## Lipidome of human OVCAR-8 ovarian carcinoma cells carrying a non-targeting sgRNA

OVCAR-8 is a human high-grade serous ovarian carcinoma cell line. These cells carry a CRISPR-Cas9 construct with a non-targeting guide RNA and serve as the control line in a study of how membrane lipids containing arachidonic acid set a cell's susceptibility to ferroptosis, an iron-dependent death driven by phospholipid peroxidation. Lipids were extracted from whole cells with chloroform and methanol and profiled by reverse-phase LC-MS/MS in both ion modes.

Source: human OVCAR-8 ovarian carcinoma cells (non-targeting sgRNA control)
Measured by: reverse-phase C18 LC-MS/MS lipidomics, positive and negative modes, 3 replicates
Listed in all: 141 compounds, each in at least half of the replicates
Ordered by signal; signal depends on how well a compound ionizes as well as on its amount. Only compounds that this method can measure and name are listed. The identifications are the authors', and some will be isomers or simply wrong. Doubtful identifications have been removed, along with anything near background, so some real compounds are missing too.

1. PC 16:0_18:1
2. PC 36:4
3. PC 36:3
4. PI 18:0_20:4
5. PE 18:1_18:1
6. TG 16:0_18:1_18:1
7. PC 38:4
8. PE 18:0_20:4
9. PC 16:1_18:1
10. TG 18:1_18:1_18:1
11. PE O-18:1_20:4
12. PE 18:0_18:1
13. PE 18:1_20:4
14. PC 18:1_20:4
15. TG 18:0_18:1_18:1
16. TG 16:0_18:1_18:2
17. SM 34:1;O2
18. PE O-16:1_22:6
19. PE O-16:1_20:4
20. TG 16:0_18:1_22:5
21. TG 18:1_18:1_18:2
22. PC 18:0_20:4
23. TG 18:0_18:1_22:6
24. TG 18:1_18:1_20:3
25. TG 16:0_16:0_18:1
26. TG 16:0_16:1_18:1
27. PE 16:0_18:1
28. PC O-36:4
29. PI 18:1_20:4
30. PE O-18:1_22:6
31. CE 22:6
32. TG 16:0_18:1_22:6
33. TG 18:1_18:1_22:4
34. PE O-16:1_22:4
35. TG 18:1_18:1_22:6
36. TG 16:0_18:0_18:1
37. TG 18:1_18:2_18:2
38. PE O-16:1_22:5
39. PE O-18:0_22:6
40. PS 18:0_18:1
41. PE 18:0_22:6
42. TG 16:1_18:1_18:2
43. PS 18:0_22:6
44. PE 18:1_22:6
45. Coenzyme Q10
46. PC 16:0_16:0
47. PE O-18:1_22:4
48. TG 18:0_18:1_22:4
49. TG 14:0_16:0_18:1
50. PC O-16:1_20:4
51. PC 18:0_22:4
52. HexCer 18:1;O2/24:1
53. PI 18:1_18:1
54. TG 18:1_18:1_20:1
55. CE 20:4
56. SM 42:2;O2
57. TG 14:0_16:1_18:1
58. PE 18:1_18:2
59. PC 14:0_16:0
60. TG 18:1_20:4_22:4
61. PS 18:1_18:1
62. PE 16:0_20:4
63. DG 16:0_18:1
64. PE O-18:1_22:5
65. PE 18:0_20:3
66. PE 18:0_22:4
67. SM 34:2;O2
68. PS 16:0_18:1
69. PI 18:0_18:1
70. PE O-18:0_22:4
71. PE 18:0_22:5
72. PE P-18:1_22:6
73. PI 16:0_18:1
74. PG 16:0_18:1
75. LPC 18:0
76. PE O-18:1_16:0
77. SM 32:1;O2
78. TG 14:0_16:0_16:1
79. TG 18:0_18:0_18:1
80. Hex2Cer 18:1;O2/16:0
81. PE 16:0_22:6
82. DG 18:0_18:1
83. PI 18:0_18:2
84. PE 16:1_18:1
85. DG 18:1_18:1
86. TG 18:0_18:1_20:1
87. PC 18:0_20:3
88. PE O-18:0_22:5
89. PE 18:1_22:4
90. SM 42:3;O2
91. PS 18:0_22:5
92. PI 16:0_20:4
93. PC O-18:0_20:4
94. PC O-18:1_20:4
95. PS 18:0_20:3
96. PC O-16:1_18:1
97. PS 18:0_22:4
98. PI 18:0_20:3
99. Hex2Cer 18:1;O2/24:1
100. PE P-18:1_22:4
101. LPC 16:0
102. PE 17:0_18:1
103. Cer 18:1;O2/16:0
104. SM 36:2;O2
105. LPC 18:1
106. PG 18:0_18:1
107. CE 20:3
108. SM 36:1;O2
109. CE 18:2
110. HexCer 18:1;O2/24:0
111. PS 18:0_20:4
112. PC O-16:0_16:0
113. PE 16:0_16:1
114. HexCer 18:1;O2/22:0
115. PE P-18:0_18:1
116. SM 33:1;O2
117. PI 18:0_22:4
118. Cer 18:2;O2/24:1
119. CE 18:1
120. PC O-40:4
121. PE P-18:1_18:1
122. PG 18:1_18:1
123. PC 18:0_22:5
124. PI 18:0_22:6
125. PI 18:0_22:5
126. PE 16:1_20:4
127. Cer 18:1;O2/24:0
128. Hex2Cer 42:1;O2
129. SM 40:2;O2
130. HexCer 40:2;O2
131. LPC 20:4
132. SM 41:2;O2
133. SM 40:1;O2
134. DG 18:1_20:4
135. Cer 34:2;O2
136. Cer 40:1;O2
137. Cer 40:2;O2
138. PC O-39:5
139. PC O-16:1_16:0
140. LPE 18:0
141. LPE 20:4

Phosphatidylcholines lead the list, headed by PC 16:0_18:1. Arachidonate (20:4) chains are common among the phospholipids: PI 18:0_20:4 is the main phosphatidylinositol, and several ether-linked PE species carry 20:4 or 22:6. Signal in an untargeted survey depends on how well each lipid class ionizes, so ranks across classes are only a rough guide to amount.